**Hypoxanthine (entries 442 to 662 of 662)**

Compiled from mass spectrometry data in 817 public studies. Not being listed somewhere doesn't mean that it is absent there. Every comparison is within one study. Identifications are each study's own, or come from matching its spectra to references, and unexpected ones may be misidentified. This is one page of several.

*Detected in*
compost (microbial community with Agaricus bisporus)	1 study
hot spring microbial mat (microbial community)	1 study
supragingival dental plaque (microbial community with Homo sapiens)	1 study
stinky tofu brine (microbial community with Glycine max)	1 study
hindgut (microbial community with Bombus terrestris)	1 study
rhizosphere soil (microbial community with Arachis hypogaea)	1 study
cecal microbiota culture (microbial community with Mus musculus)	1 study

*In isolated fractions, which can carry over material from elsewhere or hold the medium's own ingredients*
cultured cells, culture medium (Acinetobacter lwoffii)	1 study
cultured cells, culture medium (Akkermansia muciniphila)	1 study
cultured cells, extracellular vesicles (Alicyclobacillus acidoterrestris)	1 study
cell suspension culture, soluble fraction (Arabidopsis thaliana)	1 study
leaf surface, surface wash (Arabidopsis thaliana)	1 study
cultured cells, culture medium (Bacillus sp. HC-1)	1 study
cultured cells, extracellular vesicles (Bacillus subtilis)	1 study
cultured cells, culture medium (Bacillus subtilis)	1 study
root apoplastic fluid, culture medium (Brassica rapa with Pseudomonas sp.)	1 study
duodenum, mucus (Camelus bactrianus)	1 study
jejunum, mucus (Camelus bactrianus)	1 study
ileum, mucus (Camelus bactrianus)	1 study
culture medium (Enterobacter ludwigii)	1 study
cultured cells, culture medium (Enterococcus faecalis)	1 study
cultured cells, culture medium (Enterococcus faecium)	1 study
cultured cells, cell extract (Escherichia coli)	1 study
cultured cells, outer membrane vesicles (Escherichia coli)	1 study
culture medium (Escherichia coli)	1 study
cell lysate, cell extract (Escherichia coli)	1 study
cultured cells, culture medium (Escherichia coli)	1 study
root, root exudates (Glycine max)	1 study
cultured cells, culture medium (Gordonia sp. HAEJ-1)	1 study
seawater, dissolved metabolites (Gorgonia ventalina)	1 study
root exudate (Haloxylon ammodendron)	1 study
PANC-1 cells, culture medium (Homo sapiens)	1 study
Ect1/E6E7 cells, culture medium (Homo sapiens)	1 study
Ect1/E6E7 cells, culture medium (Homo sapiens with Acinetobacter lwoffii)	1 study
urine, extracellular vesicles (Homo sapiens)	1 study
End1/E6E7 cells, culture medium (Homo sapiens with Gardnerella vaginalis)	1 study
VK2/E6E7 cells, culture medium (Homo sapiens with Gardnerella vaginalis)	1 study
glioblastoma stem cells, culture medium (Homo sapiens with Rattus norvegicus)	1 study
adipocytes, culture medium (Homo sapiens)	1 study
skin-derived precursor-derived hepatic cells, culture medium (Homo sapiens)	1 study
gastric cancer organoids, culture medium (Homo sapiens)	1 study
Caco-2 cells, culture medium (Homo sapiens)	1 study
HepG2 cells, culture medium (Homo sapiens)	1 study
HCE-T cells, culture medium (Homo sapiens)	1 study
cultured cells, culture medium (Lacticaseibacillus rhamnosus)	1 study
cultured cells, culture medium (Lactobacillus fermentum)	1 study
cultured cells, culture medium (Lactobacillus plantarum)	1 study
cultured cells, outer membrane vesicles (Lactococcus lactis)	1 study
cultured cells, culture medium (Leucobacter sp. HA-1 with Bacillus sp. HC-1)	1 study
cultured cells, culture medium (Leucobacter sp. HA-1 with Gordonia sp. HAEJ-1)	1 study
cultured cells, culture medium (Limosilactobacillus fermentum)	1 study
root exudate, culture medium (Medicago sativa)	1 study
cultured cells, culture medium (Microcystis aeruginosa)	1 study
cultured cells, culture medium (Morganella morganii)	1 study
proximal colon, mucus (Mus musculus)	1 study
mid colon, mucus (Mus musculus)	1 study
bone marrow-derived macrophages, culture medium (Mus musculus)	1 study
MSIE cells, culture medium (Mus musculus)	1 study
feces, supernatant (Mus musculus)	1 study
root, root exudates (Musa acuminata)	1 study
cultured cells, culture medium (Proteus mirabilis)	1 study
cultured cells, culture medium (Providencia stuartii)	1 study
brain organoids, culture medium (Rattus norvegicus)	1 study
cultured cells, culture medium (Rhizopus microsporus)	1 study
cultured cells, culture medium (Saccharomyces cerevisiae)	1 study
cultured cells, culture medium (Saccharomyces cerevisiae with Weissella confusa)	1 study
cultured cells, extracellular vesicles (Shewanella oneidensis)	1 study
cultured cells, culture medium (Sphingomonas montis)	1 study
cultured cells, culture medium (Staphylococcus saprophyticus)	1 study
cultured cells, culture medium (Streptomyces sp. HU2014)	1 study
cultured cells, culture medium (Trypanosoma congolense)	1 study
culture medium (Trypanosoma congolense)	1 study
cultured cells, culture medium (Weissella confusa)	1 study
root exudates (Zostera marina)	1 study
synthetic bacterial community culture, culture medium (microbial community)	1 study
gut microbiome culture, culture medium (microbial community)	1 study
biological soil crust, soil water (microbial community)	1 study

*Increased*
anthers of Triticum aestivum plants at flowering | Fusarium graminearum co-culture 24 h vs 0 h | 55× (n=3)
axenic amastigotes of Leishmania lainsoni EGFP clone | stationary phase vs exponential phase, axenic amastigotes | 3.9× (n=4)
axenic amastigotes of Leishmania lainsoni EGFP clone | potassium antimonyl tartrate (48 h) vs untreated exponential phase, axenic amastigotes | 2.8× (n=4)
blood plasma of adult female C57BL/6 mice | adenine-induced chronic kidney disease (0.2% adenine diet, 6 weeks) vs normal diet | 3.4× (n=6)
human blood plasma | hepatocellular carcinoma vs healthy donors | 2× (n=35)
EDTA blood plasma from fasting healthy adults | blood held at 37 °C vs 4 °C before centrifugation, fasting donors | 2.4× (n=66)
EDTA blood plasma from non-fasting healthy adults | blood held at 25 °C vs 4 °C before centrifugation, non-fasting donors | 1.5× (n=69)
EDTA blood plasma from non-fasting healthy adults | blood held at 37 °C vs 4 °C before centrifugation, non-fasting donors | 3.1× (n=51)
human blood serum | non-functioning pituitary neuroendocrine tumor vs healthy | 1.7× (n=17)
blood serum of adults | anemia of chronic renal failure vs healthy controls | 2.5× (n=20)
venous blood serum of healthy adult men | after maximal exercise vs at rest, untrained men | 3.6× (n=7)
venous blood serum of healthy adult men | after maximal exercise vs at rest, endurance athletes | 3.4× (n=11)
venous blood serum of healthy adult men | after maximal exercise vs at rest, natural bodybuilders | 2.6× (n=9)
venous blood serum of healthy adult men | after maximal exercise vs at rest, sprinters | 3.4× (n=8)
human blood serum | traumatic intracerebral hemorrhage vs controls | 1.9× (n=10)
human blood serum | liver cirrhosis vs healthy | 1.5× (n=26)
cultured bloodstream-form Trypanosoma brucei brucei Lister 427 | S-MGB-234 (0.8 µM, 8 h) vs DMSO vehicle | 4.6× (n=4)
breast tissue from women with hormone receptor-positive invasive breast cancer | tumour vs adjacent normal tissue, patients over 65 | 1.6× (n=9)
bulbils of field-grown Tiegun yam (Dioscorea polystachya) | expansion stage (115 days) vs initiation stage (70 days) | 2.3× (n=6)
Auxenochlorella pyrenoidosa cells from 60-day co-cultures with lake-water bacteria | low florfenicol vs none, both with PLA microplastics | 3.8× (n=3)
Euglena gracilis cultured cells | 80 µmol/L gadolinium (8 days) vs normal medium | 3.1× (n=3)
conditioned MRS medium of Lacticaseibacillus rhamnosus M2b cultures | uric acid (6400 µmol/L, 48 h) vs MRS medium alone | 3× (n=6)
cultured cells of the raphidophyte Heterosigma akashiwo CCMP2393 | nitrogen stress vs nutrient replete | 1.9× (n=3)
cultured cells of the haptophyte Prymnesium (Chrysochromulina) polylepis CCMP1757 | nitrogen stress vs nutrient replete | 4.7× (n=3)
Escherichia coli K-12 cells grown in shake flasks | pyruvate vs glucose as carbon source | 1.5× (n=3)
Escherichia coli K-12 cells grown in shake flasks | stationary phase (1 d) vs exponential phase, on glucose | 220× (n=3)
Escherichia coli K-12 cells grown in shake flasks | stationary phase (3 d) vs exponential phase, on glucose | 400× (n=3)
Trichosporon asahii yeast cells cultured in YPD medium | fluconazole-resistant vs fluconazole-sensitive strain, both untreated | 7.7× (n=6)
BHI culture supernatant of Parabacteroides distasonis NSP007 | live P. distasonis culture vs heat-killed inoculum (24 h in BHI) | 1.8× (n=3)
DMEM/F12 culture medium | E. coli-conditioned vs fresh DMEM/F12 medium | 10× (n=5)
mucus layer scraped from the distal colon of mice | 4-day antibiotics vs untreated, distal colon | 4.3× (n=8)
embryos of developing Juglans mandshurica fruit | 50 vs 30 days after pollination | 3× (n=3)
embryos of developing Juglans mandshurica fruit | 70 vs 30 days after pollination | 2.5× (n=3)
culture supernatant of human End1/E6E7 endocervical epithelial cells | live G. vaginalis (24 h) vs untreated | 1.7× (n=3)
feces of gnotobiotic C57BL/6J mice | bacterial colonization vs germ-free, at 9 weeks | 6.7× (n=4)
feces of gnotobiotic C57BL/6J mice | bacteria plus yeast colonization vs germ-free, at 9 weeks | 5.9× (n=4)
feces of gnotobiotic C57BL/6J mice | bacteria plus yeasts vs yeasts alone, at 4 weeks | 23× (n=3)
culture medium conditioned for 24 h by human primary fibroblasts | nicotinamide riboside (1 mM, 24 h) vs vehicle | 3.6× (n=3)
culture medium conditioned for 24 h by human primary fibroblasts | nicotinamide riboside (1 mM, 24 h) vs vehicle, both in WRN knockdown | 3.5× (n=3)
culture supernatant of mouse gut bacteria grown in vitro | 7,8-dihydroxyflavone vs no compound | 2.4× (n=3)
human HepG2 hepatocellular carcinoma cells | 2.5 mM metformin vs untreated (6 h), both in 5 mM glucose | 4.6× (n=6)
human HepG2 hepatocellular carcinoma cells | 2.5 mM metformin vs untreated (12 h), both in 5 mM glucose | 6.7× (n=6)
human HepG2 hepatocellular carcinoma cells | 2.5 mM metformin vs untreated (24 h), both in 5 mM glucose | 4.4× (n=6)
human HepG2 hepatocellular carcinoma cells | 2.5 mM metformin vs untreated (3 h), both without glucose | 4.6× (n=6); this study has 2 more such comparisons
hindguts of gnotobiotic Apis mellifera carnica worker bees | colonized with full BeeCom vs microbiota-deprived | 3.2× (n=10)
top 5 mm of a hot spring chlorophototrophic microbial mat (Mushroom Spring, Yellowstone) | late morning (11:00 h) vs predawn (03:00 h) | 2.7× (n=3)
human HSC-3 oral squamous cell carcinoma cells | glucose deprivation (14 h) vs high glucose | 2.3× (n=5)
ileocecal contents of female rats | irbesartan plus amlodipine vs saline, in hypertensive rats | 3.9× (n=6)
left kidneys of male C57BL/6J mice | unilateral ureteral obstruction (14 days) vs sham, proximal tubule Insig1 knockout | 9.1× (n=5)
leaves of 2-month-old greenhouse-grown Amaranthus caudatus plants | cultivar Emerald Tassels vs Coral Fountain | 2.9× (n=3)
leaves of 2-month-old greenhouse-grown Amaranthus cruentus plants | cultivar Hopi Red Dye vs Golden Giant | 2.6× (n=3)
leaves of 5-week-old Arabidopsis thaliana plants (Col-0 background) | P. syringae DC3000 vs mock (72 h), wild type Col-0 | 4.1× (n=4)
leaves of 5-week-old Arabidopsis thaliana plants (Col-0 background) | P. syringae DC3000 vs mock (72 h), med16 mutant | 2.8× (n=4)
leaves of 5-week-old Arabidopsis thaliana plants (Col-0 background) | P. syringae DC3000 vs mock (72 h), med18 mutant | 2.4× (n=4)
leaves of 5-week-old Arabidopsis thaliana plants (Col-0 background) | P. syringae DC3000 vs mock (72 h), med25 mutant | 1.8× (n=4); this study has 2 more such comparisons
lyophilized dairy products made from cow's milk | yogurt (fermented) vs non-fermented milk | quantified only in yogurt (n=5)
immortalized mouse small intestinal epithelial (MSIE) cells | 2 mM butyrate (2 days) vs untreated | 2.1× (n=4)
kernels of Chinese chestnut (Castanea mollissima) nuts stored at 2 °C | 6 months vs 0 months of storage at 2 °C, cultivar Yanshanzaofeng | 2.2× (n=3)
kernels of Chinese chestnut (Castanea mollissima) nuts stored at 2 °C | browning-resistant Yanshanzaofeng vs browning-susceptible Yanlong, after 6 months at 2 °C | 4.4× (n=3)
polyps of the moon jellyfish Aurelia coerulea | co-culture with Bacillus SG15 vs seawater, 32 days | 5.5× (n=6)
procyclic-form Trypanosoma brucei 29.13 cells carrying tetracycline-inducible RBP6 overexpression, grown in glucose-free SDM-80 | RBP6 induction (day 4) vs uninduced | 3.8× (n=4)
procyclic-form Trypanosoma brucei 29.13 cells carrying tetracycline-inducible RBP6 overexpression, grown in glucose-free SDM-80 | RBP6 induction (day 6) vs uninduced | 6.4× (n=4)
procyclic-form Trypanosoma brucei 29.13 cells carrying tetracycline-inducible RBP6 overexpression, grown in glucose-free SDM-80 | RBP6 induction (day 8) vs uninduced | 5× (n=3)
mouse RAW 264.7 macrophage cells | DMXAA (6 h) vs unstimulated | 3.2× (n=3)
rhizosphere soil of poplar plantations | low-rate biogas slurry (250 m3/ha/yr) vs untreated | 2.2× (n=3)
roots of alfalfa (Medicago sativa) seedlings | 7 d drought vs well watered, cultivar Ganon 3 | 4.9× (n=6)
roots of alfalfa (Medicago sativa) seedlings | 7 d drought vs well watered, cultivar WL168 | 1.7× (n=6)
rumen fluid of lactating Holstein cows vs rumen fluid of Holstein growing heifers | lactating cows vs growing heifers, normal period | 1.9× (n=6)
seminal plasma of men | gonadotropin-treated idiopathic hypogonadotropic hypogonadism vs healthy | 1.7× (n=13)
skin biopsies from the lower leg of older human adults | chronic venous ulcer edge vs unwounded skin | 1.7× (n=9)
urine of male wildland firefighters | after 45-min intense exercise vs before | 7.4× (n=11)
culture supernatant of human VK2/E6E7 vaginal epithelial cells | live G. vaginalis (24 h) vs untreated | 2× (n=3)

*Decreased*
surgically resected human ascending aorta tissue | thoracic aortic aneurysm vs non-diseased aorta | 1.9× (n=21)
EDTA blood plasma of adults | transplant recipients at acute GvHD onset vs healthy sibling donors | 2.1× (n=12)
fasting blood serum from adults | diabetic kidney disease vs controls | 4.4× (n=8)
serum of adult sepsis patients | carbapenem-susceptible K. pneumoniae sepsis vs culture-negative sepsis | 1.7× (n=15)
serum of male C57BL/6 mice | intratracheal LPS (8 h) vs saline | 9.6× (n=5)
serum of adult COVID-19 patients without major comorbidities | critical vs asymptomatic COVID-19 | 2× (n=5)
serum of adult COVID-19 patients without major comorbidities | fatal vs asymptomatic COVID-19 | 1.5× (n=16)
culture supernatant of mouse bone marrow-derived macrophages | LPS (4 h) then ATP (30 min) vs unstimulated, wild type | 2.1× (n=8)
culture supernatant of mouse bone marrow-derived macrophages | LPS (4 h) then ATP (30 min) vs unstimulated, Nlrp3 knockout | 1.8× (n=8)
bone marrow-derived macrophages from male C57BL/6 mice, differentiated with L929-conditioned medium | IFN-γ (overnight) vs unstimulated | 6.6× (n=4)
bone marrow-derived macrophages from male C57BL/6 mice, differentiated with L929-conditioned medium | IFN-γ priming vs none, both LPS-stimulated | 3× (n=4)
bone marrow-derived macrophages of C57BL/6J mice | M-CSF vs GM-CSF differentiation (7 days) | 1.9× (n=6)
brain of rats | middle cerebral artery occlusion stroke vs sham surgery | 1.9× (n=6)
caecal contents of male rats | chronic restraint stress vs no stress | 1.9× (n=6)
colon tissue of male C57BL/6 mice | DSS-induced colitis vs healthy control | 6.8× (n=6)
colonic contents of mice | antibiotic cocktail vs none, both with DHA | 7.5× (n=6)
colonic contents of mice | antibiotic cocktail vs none, both with EPA | 4.5× (n=6)
colonic contents of mice | vancomycin vs none, both with DHA | 2.9× (n=6)
culture supernatant of 1/10 LB medium supplemented with Gordonia sp. HAEJ-1 cell-lysate supernatant | Leucobacter sp. HA-1 grown vs uninoculated, in medium with Gordonia sp. HAEJ-1 lysate | 1.6× (n=3)
conditioned MRS culture medium of Limosilactobacillus fermentum strain M5e grown anaerobically | 6400 µmol/L uric acid (48 h) vs plain MRS medium | 2× (n=3)
Candida glabrata cells incubated in DMEM | ASN2 deletion vs wild type, both 3 h in DMEM | 4× (n=6)
culture supernatant of Saccharomyces cerevisiae F23 vs culture supernatant of Weissella confusa AR1038 grown in YPDM, filter-sterilized | after vs before S. cerevisiae F23 cultivation in Weissella-conditioned medium | 4.1× (n=3)
cultured cells of the coccolithophore Gephyrocapsa oceanica RCC1303 | nitrogen stress vs nutrient replete | 1.9× (n=3)
cells of the clinical Escherichia coli isolate MS14387 | pooled human serum vs RPMI medium (2 h) | 3.1× (n=6)
cells of Streptococcus pneumoniae blood isolate 4559 (serotype 14) | RPMI + galactose vs RPMI + glucose | 3.8× (n=6)
cells of Streptococcus pneumoniae ear isolate 947 (serotype 14) | RPMI + galactose vs RPMI + glucose | 2× (n=6)
Escherichia coli K-12 cells grown in shake flasks | fumarate vs glucose as carbon source | 1.6× (n=3)
Escherichia coli K-12 cells grown in shake flasks | xylose vs glucose as carbon source | 1.6× (n=3)
cells of clinical Acinetobacter baumannii isolates grown in LB medium to OD600 1.0 | low-virulent vs high-virulent clinical strains | 1.7× (n=10)
definitive endoderm cells differentiated from human pluripotent stem cells vs human pluripotent stem cells | definitive endoderm vs pluripotent stem cells, wild type | 2.9× (n=8)
duodenal contents of male C57BL/6 mice | 30% alcohol (8 weeks) vs no alcohol | 4.1× (n=6)
immortalized mouse embryonic fibroblasts (Pkm2 floxed, Cre-ER) | Pkm2 knockout (4-hydroxytamoxifen-induced Cre-ER) vs wild type | 1.7× (n=4)
stool of human infants vs stool of postpartum mothers | infants vs their mothers, 3 months postpartum | 2.2× (n=41)
feces of mice | cefoperazone in drinking water vs clean water | 2.7× (n=5)
feces of specific pathogen-free mice | capsaicin (4 weeks) vs placebo | 1.7× (n=6)
feces of mice | DSS-induced colitis vs healthy | 5.8× (n=9)
colonic feces of BALB/c recipient mice 14 days after allogeneic transplantation | acute GVHD (bone marrow plus T cells) vs bone marrow only transplant | 2.2× (n=6)
feces of mice | high-fat diet vs control diet | 2.5× (n=3)
faeces of 8-week-old male C57BL/6 mice | antibiotic cocktail (3 days) vs untreated | 13× (n=38)
feces of adults | anemia of chronic renal failure vs healthy controls | 2.7× (n=20)
colon feces of adult male C57BL/6J mice | subarachnoid hemorrhage vs sham (24 h) | 3.1× (n=7)
feces of female C57BL/6J mice | antibiotic treatment vs untreated | 14× (n=8)
mature unmilled grains of Asian rice (Oryza sativa) varieties | black rice varieties vs brown rice varieties | 2.6× (n=4)
dehusked grain of Hassawi red rice (Oryza sativa) | hd4 mutant vs wild type | 1.9× (n=3)
heads of mixed-sex adult Drosophila melanogaster on the iso31 background | fumin mutant vs iso31 control | 16× (n=5)
culture medium of human HepG2 cells | 24 h vs 0 h of medium conditioning by cells | 2.2× (n=3, technical repeats)
culture medium of human HepG2 cells | 72 h vs 0 h of medium conditioning by cells | 3.2× (n=3, technical repeats)
human HepG2 hepatocellular carcinoma cells | glucose-free vs 5 mM glucose medium (24 h) | 2.9× (n=6)
human HepG2 hepatocellular carcinoma cells | glucose-free vs 5 mM glucose for 48 h after 24 h metformin | 3× (n=5)
top 5 mm of a hot spring chlorophototrophic microbial mat (Mushroom Spring, Yellowstone) | mid-day (13:30 h) vs night (01:00 h) | 2.2× (n=3)
porcine immature Sertoli cells | chloroquine (20 µM, 36 h) vs untreated | 2.5× (n=4)
kidney of adult male C57BL/6 mice | unilateral ischemia-reperfusion vs sham surgery (day 10) | 1.8× (n=4)
leaves of field-grown Vitis vinifera 'Malvasia Fina' vines | esca scorched leaves vs healthy vines | 2.7× (n=6)
leaves of 5-week-old Arabidopsis thaliana plants (Col-0 background) | med18 mutant vs wild type, both 72 h after P. syringae infection | 1.6× (n=4)
leaves of 5-week-old Arabidopsis thaliana plants (Col-0 background) | med25 mutant vs wild type, both 72 h after P. syringae infection | 3.4× (n=4)
primary mammary epithelial cells of dairy cows expanded in culture | complete medium vs medium lacking all essential amino acids (6 h) | 3.3× (n=6)
mucus layer scraped from the mid colon of mice | 4-day antibiotics vs untreated, mid colon | 2.2× (n=8)
thioglycollate-elicited peritoneal macrophages from C57BL/6 mice | antibody staining plus FACS sorting vs direct pelleting | 2.2× (n=5)
promastigotes of Leishmania lainsoni EGFP clone | stationary phase vs exponential phase, promastigotes | 2.2× (n=4)
polar metabolite extracts of mouse RAW 264.7 macrophage cells | LPS (100 ng/ml, 24 h) vs untreated | 1.7× (n=3)
rhizosphere soil of Toona sinensis plantations in karst western Hunan | severe vs mild rocky desertification | 1.7× (n=4)
rhizosphere soil of poplar plantations | high-rate biogas slurry (375 m3/ha/yr) vs untreated | 2.6× (n=3)
roots of Nicotiana tabacum plants grown in rhizoboxes | chemical plus bio-organic fertilizer vs chemical fertilizer alone | 2× (n=3)
roots of alfalfa (Medicago sativa) seedlings | 1 d rewatering after drought vs drought, cultivar Ganon 3 | 2.9× (n=6)
roots of alfalfa (Medicago sativa) seedlings | 5 d rewatering after drought vs drought, cultivar Ganon 3 | 2.7× (n=6)
roots of alfalfa (Medicago sativa) seedlings | 5 d rewatering after drought vs drought, cultivar WL168 | 1.7× (n=6)
roots of alfalfa (Medicago sativa) seedlings | drought-resistant WL168 vs drought-sensitive Ganon 3, both after 7 d drought | 2.6× (n=6)
developing seeds of Vicia faba | 45 vs 30 days after anthesis, grain cultivar QiDou No.2 | 3.1× (n=6)
stems of Glycine max plants at 85 days | high-protein low-oil substitution line vs Suinong14 | 25× (n=6)
Changsha stinky tofu fermentation brine | 15 days vs 0 days of fermentation | 7.7× (n=6)
human urine | chronic kidney disease vs healthy | 2.4× (n=9)

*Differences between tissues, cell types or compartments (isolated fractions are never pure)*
Mus musculus | colonic vs duodenal contents, control mice | 3.2× higher (n=6)